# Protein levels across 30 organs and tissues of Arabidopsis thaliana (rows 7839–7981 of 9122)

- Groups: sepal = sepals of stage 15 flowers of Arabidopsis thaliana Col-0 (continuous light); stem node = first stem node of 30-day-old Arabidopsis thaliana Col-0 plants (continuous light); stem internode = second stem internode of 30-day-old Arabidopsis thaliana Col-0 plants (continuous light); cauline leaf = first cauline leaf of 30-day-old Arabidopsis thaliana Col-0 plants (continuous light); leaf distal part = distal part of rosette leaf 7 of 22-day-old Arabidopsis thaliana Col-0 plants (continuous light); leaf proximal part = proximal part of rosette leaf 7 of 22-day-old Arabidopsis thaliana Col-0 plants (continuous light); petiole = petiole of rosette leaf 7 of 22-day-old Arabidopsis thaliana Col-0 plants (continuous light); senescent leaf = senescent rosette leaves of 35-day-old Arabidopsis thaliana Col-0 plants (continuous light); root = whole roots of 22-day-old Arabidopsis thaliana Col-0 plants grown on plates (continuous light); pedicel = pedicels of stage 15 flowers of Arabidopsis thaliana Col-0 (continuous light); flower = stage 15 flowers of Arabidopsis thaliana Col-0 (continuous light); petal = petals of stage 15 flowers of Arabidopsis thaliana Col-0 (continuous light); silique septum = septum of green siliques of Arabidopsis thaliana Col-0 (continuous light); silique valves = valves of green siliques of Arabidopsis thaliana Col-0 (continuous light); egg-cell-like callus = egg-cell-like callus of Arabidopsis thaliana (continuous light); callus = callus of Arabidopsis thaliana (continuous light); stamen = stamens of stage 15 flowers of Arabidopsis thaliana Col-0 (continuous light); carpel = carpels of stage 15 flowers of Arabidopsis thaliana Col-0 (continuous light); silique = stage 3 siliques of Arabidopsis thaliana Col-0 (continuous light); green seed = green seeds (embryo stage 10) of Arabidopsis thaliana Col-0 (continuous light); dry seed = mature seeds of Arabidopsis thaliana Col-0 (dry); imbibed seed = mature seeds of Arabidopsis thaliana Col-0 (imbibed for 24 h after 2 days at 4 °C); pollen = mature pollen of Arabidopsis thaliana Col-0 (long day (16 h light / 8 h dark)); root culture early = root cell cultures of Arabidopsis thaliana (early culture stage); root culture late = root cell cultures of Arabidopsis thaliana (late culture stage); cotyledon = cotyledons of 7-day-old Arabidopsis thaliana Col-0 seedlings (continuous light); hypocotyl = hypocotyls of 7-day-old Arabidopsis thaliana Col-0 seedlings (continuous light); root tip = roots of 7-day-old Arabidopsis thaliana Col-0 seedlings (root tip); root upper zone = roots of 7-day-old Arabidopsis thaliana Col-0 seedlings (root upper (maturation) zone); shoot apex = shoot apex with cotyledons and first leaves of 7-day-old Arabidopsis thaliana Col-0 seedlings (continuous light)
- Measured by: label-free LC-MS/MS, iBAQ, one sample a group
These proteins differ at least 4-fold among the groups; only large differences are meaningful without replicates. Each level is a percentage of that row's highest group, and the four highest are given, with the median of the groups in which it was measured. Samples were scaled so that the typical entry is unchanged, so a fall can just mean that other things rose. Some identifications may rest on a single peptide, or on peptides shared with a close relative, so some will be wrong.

Gene name	Protein name	Levels
RFC1	Replication factor C subunit 1	green seed (100), callus (74), imbibed seed (74), dry seed (72), median of 30 (31)
TPPF	Probable trehalose-phosphate phosphatase F	pollen (100), stamen (19), flower (2), petal (2), median of 14 (<1)
At4g11160	Translation initiation factor IF-2, mitochondrial	pollen (100), root culture early (66), egg-cell-like callus (61), root culture late (35), median of 30 (12)
At2g26530	AR781	imbibed seed (100), egg-cell-like callus (9), green seed (5), petal (4), median of 18 (2)
At5g57200	Putative clathrin assembly protein At5g57200	pollen (100), silique septum (22), stamen (12), flower (4), median of 19 (<1)
RH24	DEAD-box ATP-dependent RNA helicase 24	root culture early (100), imbibed seed (89), root culture late (84), callus (79), median of 30 (35)
BHP	Serine/threonine-protein kinase 12	root tip (100), leaf distal part (85), sepal (80), petiole (77), median of 30 (46)
RPS10	Small ribosomal subunit protein uS10m	leaf distal part (100), callus (97), shoot apex (93), root (86), median of 30 (40)
At2g45460	SMAD/FHA domain-containing protein	leaf distal part (100), root culture late (19), root culture early (15), callus (15), median of 30 (4)
At3g08840	D-alanine-D-alanine ligase family	senescent leaf (100), cauline leaf (92), silique valves (87), imbibed seed (84), median of 30 (31)
At5g47090	AT5g47090/K14A3_4	dry seed (100), imbibed seed (24), egg-cell-like callus (19), cauline leaf (18), median of 30 (3)
FOLB1	Dihydroneopterin aldolase 1	cotyledon (100), pollen (75), leaf distal part (70), leaf proximal part (55), median of 29 (18)
At4g05150	Uncharacterized protein AT4g05150	stem node (100), senescent leaf (94), stem internode (88), root (79), median of 30 (27)
At5g17060	ADP-ribosylation factor	pollen (100), senescent leaf (81), imbibed seed (69), root (63), median of 30 (28)
HSCB	Iron-sulfur cluster co-chaperone protein HscB homolog	pollen (100), egg-cell-like callus (81), dry seed (59), root culture late (45), median of 30 (22)
At5g52410	Oxidoreductase/transition metal ion-binding protein	silique septum (100), silique valves (92), root culture late (86), imbibed seed (82), median of 30 (44)
MHK	Serine/threonine-protein kinase MHK	callus (100), cotyledon (78), root tip (63), petiole (61), median of 25 (4)
RUS6	Protein root UVB sensitive 6	green seed (100), pollen (98), root upper zone (48), cotyledon (43), median of 30 (13)
At3g18215	(thale cress) hypothetical protein	leaf distal part (100), petiole (99), silique valves (19), root upper zone (8), median of 22 (5)
SQE6	Squalene epoxidase 6	egg-cell-like callus (100), senescent leaf (31), imbibed seed (26), dry seed (25), median of 30 (8)
At3g05520	F-actin-capping protein subunit alpha	pollen (100), petiole (60), stem internode (57), green seed (54), median of 30 (30)
DGAT1	Diacylglycerol O-acyltransferase 1	imbibed seed (100), dry seed (49), green seed (37), pollen (27), median of 30 (6)
At5g66290	BLOC-1-related complex subunit 5	root upper zone (100), cotyledon (93), sepal (93), pollen (85), median of 30 (34)
EDA2	Probable serine protease EDA2	imbibed seed (100), dry seed (41), silique valves (40), pollen (29), median of 30 (7)
HERK1	Receptor-like protein kinase HERK 1	petal (100), root tip (93), dry seed (86), green seed (81), median of 30 (50)
At3g18050	(thale cress) hypothetical protein	leaf proximal part (100), leaf distal part (77), cotyledon (59), petiole (44), median of 24 (4)
SYP42	Syntaxin-42	pollen (100), imbibed seed (30), dry seed (25), stamen (24), median of 30 (13)
At1g26450	Carbohydrate-binding X8 domain-containing protein	root (100), stem node (86), root upper zone (85), petal (78), median of 20 (37)
ENODL12	Early nodulin-like protein 12	carpel (100), flower (56), silique (44), green seed (34), median of 14 (2)
PKL	CHD3-type chromatin-remodeling factor PICKLE	root culture late (100), root culture early (97), egg-cell-like callus (93), callus (82), median of 30 (32)
AT3G13000		cotyledon (100), shoot apex (77), cauline leaf (72), leaf distal part (36), median of 29 (2)
At1g08040	Trimethylguanosine synthase (DUF707)	pollen (100), stamen (40), carpel (26), silique (24), median of 30 (10)
GTE4	Transcription factor GTE4	root culture late (100), dry seed (97), callus (89), carpel (84), median of 30 (37)
CDC73	Protein CDC73 homolog	egg-cell-like callus (100), root culture late (97), silique (59), root culture early (59), median of 30 (33)
RABA1D	Ras-related protein RABA1d	senescent leaf (100), stem node (93), imbibed seed (87), root culture late (83), median of 30 (55)
At3g62240	Putative zinc-finger protein	egg-cell-like callus (100), pollen (91), stamen (44), callus (41), median of 30 (26)
TIM17-3	Mitochondrial import inner membrane translocase subunit TIM17-3	callus (100), root culture early (54), root culture late (50), egg-cell-like callus (22), median of 29 (7)
NUP43	Nuclear pore complex protein NUP43	callus (100), egg-cell-like callus (90), root culture early (85), root culture late (70), median of 30 (26)
At5g38195	(thale cress) hypothetical protein	green seed (100), silique septum (9), imbibed seed (7), silique (6), median of 6 (6)
At3g23530	AT3g23510/MEE5_5	root tip (100), leaf distal part (50), cotyledon (47), shoot apex (42), median of 29 (9)
TIM14-1	Mitochondrial import inner membrane translocase subunit TIM14-1	root culture late (100), root culture early (96), callus (80), carpel (53), median of 27 (18)
OM64	Outer envelope protein 64, mitochondrial	egg-cell-like callus (100), callus (94), root culture early (93), root upper zone (55), median of 30 (19)
UMK2	Probable UMP-CMP kinase 2	imbibed seed (100), root culture late (86), callus (78), stamen (77), median of 30 (36)
GPAT9	Glycerol-3-phosphate acyltransferase 9	pollen (100), imbibed seed (97), sepal (37), stem node (36), median of 30 (23)
RPH1	Protein RESISTANCE TO PHYTOPHTHORA 1, chloroplastic	leaf distal part (100), cotyledon (75), shoot apex (67), leaf proximal part (64), median of 21 (12)
CRK7	Cysteine-rich receptor-like protein kinase 7	senescent leaf (100), leaf proximal part (75), cauline leaf (49), leaf distal part (37), median of 26 (3)
At1g09480	NAD(P)-binding Rossmann-fold superfamily protein	senescent leaf (100), root culture late (40), root culture early (39), callus (30), median of 16 (2)
BAM4	Inactive beta-amylase 4, chloroplastic	imbibed seed (100), dry seed (46), egg-cell-like callus (4), stem node (3), median of 22 (<1)
PUX2	Plant UBX domain-containing protein 2	pollen (100), root upper zone (63), root tip (53), senescent leaf (46), median of 30 (25)
IAA14	Auxin-responsive protein IAA14	petiole (100), cauline leaf (54), root tip (27), senescent leaf (17), median of 13 (3)
TIK	TIR domain-containing protein	callus (100), root culture late (31), root (24), dry seed (13), median of 13 (3)
At5g22390	FAF domain-containing protein	leaf proximal part (100), callus (26), silique septum (10), leaf distal part (8), median of 17 (2)
At4g22290	(thale cress) hypothetical protein	imbibed seed (100), dry seed (51), green seed (38), leaf proximal part (37), median of 30 (10)
At1g59600	ZCW7	root culture late (100), pedicel (84), root tip (80), egg-cell-like callus (79), median of 30 (51)
AEE9	Probable acyl-activating enzyme 9	stamen (100), cotyledon (42), green seed (38), flower (36), median of 29 (6)
VCR	Varicose-related protein	root culture early (100), pollen (98), egg-cell-like callus (78), root culture late (67), median of 30 (24)
YLMG1-2	YlmG homolog protein 1-2, chloroplastic	senescent leaf (100), green seed (68), silique septum (66), dry seed (23), median of 28 (6)
PGPS1	CDP-diacylglycerol--glycerol-3-phosphate 3-phosphatidyltransferase 1, chloroplastic/mitochondrial	silique septum (100), imbibed seed (97), dry seed (90), root tip (66), median of 30 (39)
At5g05950	(thale cress) hypothetical protein	stem node (100), pedicel (77), stem internode (58), cauline leaf (35), median of 19 (9)
AT5G55210		egg-cell-like callus (100), root culture late (97), root culture early (75), carpel (74), median of 30 (40)
At4g15640	Adenylyl cyclase	egg-cell-like callus (100), root tip (75), silique (56), carpel (52), median of 30 (22)
CNX2	GTP 3',8-cyclase, mitochondrial	cauline leaf (100), shoot apex (60), root culture late (47), callus (43), median of 30 (14)
AT2G43150		callus (100), hypocotyl (36), root tip (23), root upper zone (15), median of 13 (6)
TOP2	DNA topoisomerase 2	root culture early (100), cotyledon (25), carpel (17), root upper zone (16), median of 30 (2)
SWEET14	Bidirectional sugar transporter SWEET14	stamen (100), flower (4), root culture early (<1), egg-cell-like callus (<1)
COPT1	Copper transporter 1	pollen (100), stamen (49), sepal (39), leaf proximal part (34), median of 28 (11)
DSPTP1B	Dual specificity protein phosphatase 1B	root culture early (100), cotyledon (66), egg-cell-like callus (60), root culture late (56), median of 29 (25)
At3g47630	Phosphatidate cytidylyltransferase, mitochondrial	egg-cell-like callus (100), pollen (76), imbibed seed (43), cauline leaf (42), median of 30 (22)
AVT3A	Amino acid transporter AVT3A	sepal (100), silique septum (39), carpel (37), silique valves (15), median of 24 (11)
OPT7	Oligopeptide transporter 7	silique valves (100), silique septum (87), senescent leaf (40), sepal (27), median of 27 (12)
TRZ2	tRNase Z TRZ2, chloroplastic	shoot apex (100), cotyledon (77), cauline leaf (60), leaf distal part (60), median of 30 (14)
FUT2	Fucosyltransferase 2	pollen (100), stem node (8), stamen (7), green seed (6), median of 17 (2)
RS2Z32	Serine/arginine-rich splicing factor RS2Z32	root culture early (100), egg-cell-like callus (85), root culture late (83), carpel (70), median of 30 (39)
At3g58530	F-box protein At3g58530	egg-cell-like callus (100), root culture late (43), senescent leaf (37), root culture early (37), median of 30 (15)
GA20OX3	Gibberellin 20 oxidase 3	green seed (100), shoot apex (8), silique (2), petal (1), median of 22 (<1)
ENODL10	Early nodulin-like protein 10	green seed (100), root upper zone (3), callus (2), stem internode (1), median of 12 (<1)
PP2A10	Protein PHLOEM PROTEIN 2-LIKE A10	leaf proximal part (100), stamen (26), petal (22), silique valves (19), median of 28 (5)
VPS24-1	Vacuolar protein sorting-associated protein 24 homolog 1	pollen (100), silique valves (65), silique septum (64), pedicel (62), median of 30 (26)
At4g00780	MATH domain-containing protein	dry seed (100), stem node (79), senescent leaf (76), imbibed seed (69), median of 29 (28)
At1g20540	Transducin/WD40 repeat-like superfamily protein	imbibed seed (100), leaf proximal part (77), dry seed (56), silique septum (44), median of 30 (25)
At2g40780	Nucleic acid-binding, OB-fold-like protein	root culture early (100), root culture late (41), egg-cell-like callus (30), petal (27), median of 25 (5)
RRP44A	Exosome complex exonuclease RRP44 homolog A	callus (100), imbibed seed (89), root culture early (57), root upper zone (52), median of 30 (22)
At1g77480	Aspartic proteinase Asp1	dry seed (100), imbibed seed (97), green seed (95), callus (64), median of 30 (33)
SAT32		pollen (100), stem internode (56), silique (49), green seed (35), median of 30 (9)
DIN4	2-oxoisovalerate dehydrogenase subunit beta 2, mitochondrial	green seed (100), imbibed seed (97), petal (43), sepal (41), median of 29 (9)
PDIL1-5	Protein disulfide isomerase-like 1-5	root culture late (100), root culture early (93), callus (62), root (40), median of 30 (22)
At3g25210	Pentatricopeptide repeat-containing protein At3g25210, mitochondrial	root (100), root upper zone (85), pollen (23), petal (14), median of 22 (5)
At1g55840	At1g55840/F14J16_2	pedicel (100), callus (83), root tip (57), flower (54), median of 30 (27)
PDS5E	Sister chromatid cohesion protein PDS5 homolog E	egg-cell-like callus (100), root culture early (71), root culture late (61), carpel (56), median of 30 (12)
PCN	WD repeat-containing protein PCN	root culture early (100), egg-cell-like callus (91), root culture late (69), root tip (50), median of 30 (9)
KU70	ATP-dependent DNA helicase 2 subunit KU70	egg-cell-like callus (100), dry seed (54), callus (51), root culture late (45), median of 30 (18)
At2g15780	At2g15780/F19G14.22	callus (100), senescent leaf (3), stamen (<1), egg-cell-like callus (<1), median of 5 (<1)
FIM2	Fimbrin-2	green seed (100), stamen (5), silique (4), pedicel (4), median of 28 (1)
PCO3	Plant cysteine oxidase 3	pollen (100), pedicel (100), root culture late (80), cotyledon (70), median of 30 (44)
ABCB29	ABC transporter B family member 29, chloroplastic	cauline leaf (100), leaf proximal part (99), cotyledon (89), leaf distal part (85), median of 30 (13)
CYP86C1		silique (100), carpel (38), flower (18), green seed (3), median of 27 (<1)
At3g19900	AT3G19900 protein	silique valves (100), cotyledon (51), silique septum (47), dry seed (44), median of 30 (18)
BAK1	BRASSINOSTEROID INSENSITIVE 1-associated receptor kinase 1	silique valves (100), egg-cell-like callus (95), cauline leaf (89), callus (88), median of 30 (49)
At5g54855	AT1g27100/T7N9_16	petiole (100), leaf proximal part (70), stem node (55), stem internode (51), median of 30 (20)
SEP3	Developmental protein SEPALLATA 3	silique (100), carpel (53), flower (48), petal (14), median of 18 (2)
GRXC3	Glutaredoxin-C3	silique septum (100), silique valves (82), silique (70), pollen (68), median of 30 (39)
AT1G48550		leaf distal part (100), leaf proximal part (81), shoot apex (71), cauline leaf (67), median of 30 (31)
KIN14B	Kinesin-like protein KIN-14B	cotyledon (100), hypocotyl (89), cauline leaf (83), callus (77), median of 30 (53)
At3g08980	Mitochondrial inner membrane protease subunit 2	pollen (100), egg-cell-like callus (68), cauline leaf (44), callus (43), median of 29 (19)
At5g62760	(thale cress) hypothetical protein	shoot apex (100), leaf proximal part (97), petiole (73), leaf distal part (58), median of 29 (2)
At4g15120	VQ domain-containing protein	pollen (100), root (19), root upper zone (15), green seed (13), median of 18 (3)
At4g37330	Cytochrome P450 like protein	sepal (100), shoot apex (67), petal (64), cotyledon (63), median of 30 (31)
At5g25410	AT5g25410/F18G18_150	green seed (100), imbibed seed (7), dry seed (5), pedicel (2), median of 6 (2)
MEE14	CCG-binding protein 1	cauline leaf (100), stem internode (66), stem node (43), cotyledon (32), median of 29 (11)
ESV1	Protein EARLY STARVATION 1, chloroplastic	imbibed seed (100), root culture late (78), dry seed (64), root culture early (55), median of 30 (9)
ALG9	Alpha-1,2-mannosyltransferase ALG9	green seed (100), pollen (96), imbibed seed (62), callus (56), median of 30 (37)
At5g53770	polynucleotide adenylyltransferase	root culture early (100), cotyledon (60), root culture late (42), flower (26), median of 30 (8)
At4g16695	Transmembrane protein	pollen (100), imbibed seed (49), green seed (44), stem node (38), median of 29 (27)
NPSN11	Novel plant SNARE 11	pollen (100), stem internode (37), stem node (30), pedicel (30), median of 27 (8)
GTS1	WD repeat-containing protein GTS1	root culture early (100), root tip (65), egg-cell-like callus (64), carpel (58), median of 30 (15)
UPS4	Ureide permease 4	dry seed (100), imbibed seed (85), pedicel (23), stamen (2), median of 10 (2)
AVT1C	Amino acid transporter AVT1C	pollen (100), stamen (21), petal (19), cotyledon (11), median of 29 (4)
At2g01370	Probable transcription factor At2g01370	egg-cell-like callus (100), stem internode (16), pedicel (10), carpel (3), median of 13 (3)
MTPC4	Metal tolerance protein C4	root culture late (100), root culture early (76), callus (49), silique valves (32), median of 30 (17)
At5g65170	VQ domain-containing protein	callus (100), stem internode (46), root culture late (43), silique septum (35), median of 19 (14)
QCR7-2	Cytochrome b-c1 complex subunit 7-2, mitochondrial	dry seed (100), imbibed seed (66), egg-cell-like callus (36), callus (24), median of 27 (4)
At3g17900	AT3g17900/MEB5_12	pollen (100), stem internode (92), root culture early (73), stem node (68), median of 30 (48)
At1g05205	Hexokinase-1 protein	stamen (100), silique valves (60), pedicel (41), dry seed (37), median of 25 (14)
NUDT25	Nudix hydrolase 25	dry seed (100), imbibed seed (95), root (91), root tip (79), median of 29 (15)
PHOX4	Protein PHOX4	root tip (100), root upper zone (83), stamen (80), silique valves (79), median of 30 (45)
At1g75560	CCHC-type domain-containing protein	root culture early (100), petal (86), silique (83), carpel (82), median of 28 (41)
COBL7	COBRA-like protein 7	root culture early (100), stamen (73), petal (69), silique (62), median of 30 (33)
At1g24095	T23E23.25	egg-cell-like callus (100), root culture late (55), root culture early (49), callus (33), median of 27 (6)
At2g34030	Calcium-binding EF-hand family protein	pollen (100), stamen (12), stem node (3), flower (2), median of 9 (1)
At3g01660	At3g01660	cotyledon (100), cauline leaf (92), leaf proximal part (87), sepal (81), median of 28 (17)
At4g10970	Ribosome maturation factor	egg-cell-like callus (100), root culture late (55), root culture early (43), callus (42), median of 27 (21)
JMT	Jasmonate O-methyltransferase	green seed (100), senescent leaf (49), sepal (46), stem node (20), median of 23 (4)
UBP5	Ubiquitin carboxyl-terminal hydrolase 5	root culture late (100), root culture early (87), imbibed seed (79), egg-cell-like callus (74), median of 30 (26)
BOR7	Probable boron transporter 7	pollen (100), stamen (19), petal (3), sepal (1), median of 12 (<1)
At1g25510	Eukaryotic aspartyl protease family protein	root culture early (100), sepal (97), root culture late (92), petal (32), median of 27 (7)
RRT4	Rhamnogalacturonan I rhamnosyltransferase 1	pollen (100), stamen (17), flower (5), petal (5), median of 27 (1)
MOS2	Protein MOS2	root culture early (100), egg-cell-like callus (72), root culture late (68), callus (66), median of 30 (36)
RAF20	RAF-like serine/threonine-protein kinase 20	pollen (100), root culture early (40), root upper zone (35), petiole (35), median of 30 (22)
At5g52890	AT hook motif-containing protein	pollen (100), leaf proximal part (96), egg-cell-like callus (64), stamen (29), median of 29 (5)
PP2C6	Probable protein phosphatase 2C 48	pollen (100), dry seed (63), stamen (13), silique valves (2), median of 22 (<1)
At3g52390	At3g52390	root tip (100), egg-cell-like callus (81), shoot apex (79), pollen (78), median of 30 (39)
At4g34730	Probable ribosome-binding factor A, chloroplastic	leaf distal part (100), leaf proximal part (98), cotyledon (89), shoot apex (74), median of 30 (16)
At3g22470	Pentatricopeptide repeat-containing protein At3g22470, mitochondrial	cauline leaf (100), root culture late (6), leaf proximal part (5), silique septum (4), median of 26 (1)